Title: 5-Methylcytosine

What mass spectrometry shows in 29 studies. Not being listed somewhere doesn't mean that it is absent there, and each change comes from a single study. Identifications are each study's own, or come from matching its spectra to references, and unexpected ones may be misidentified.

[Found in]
• urine (Homo sapiens); 3 studies
• feces (Mus musculus); 3 studies
• feces (Homo sapiens); 2 studies
• cecal contents (Mus musculus); 2 studies
• whole body (Anopheles coluzzii with Plasmodium falciparum); 1 study
• coelomic fluid (Azumapecten farreri); 1 study
• ovary (Capra hircus); 1 study
• seed (Chenopodium album); 1 study
• seed (Chenopodium formosanum); 1 study
• seed (Chenopodium quinoa); 1 study
• feces (Felis catus); 1 study
• feces (Gallus gallus); 1 study
• H1792 cells (Homo sapiens); 1 study
• colostrum (Homo sapiens); 1 study
• cerebrospinal fluid (Homo sapiens); 1 study
• blood plasma (Mus musculus); 1 study
• feces (Mus musculus with Limosilactobacillus fermentum); 1 study
• colonic contents (Mus musculus); 1 study
• liver (Mus musculus); 1 study
• gut contents (Mus musculus); 1 study
• stomach (Mus musculus); 1 study
• cecal content (Rattus norvegicus); 1 study
• liver (Rattus norvegicus); 1 study
• cecal content (Sus scrofa); 1 study

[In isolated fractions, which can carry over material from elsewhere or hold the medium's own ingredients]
• cell suspension culture, soluble fraction (Arabidopsis thaliana); 1 study

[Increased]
• jejunal contents of 21-day-old Bamei suckling piglets; early supplementary milk replacer vs sow's milk only: 1.5x (n=17)

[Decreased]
• cecal content of 7-week-old female C57BL/6 mice; Charles River (hyperparasitemia-susceptible) vs Jackson (resistant) vendor mice: 3x (n=6)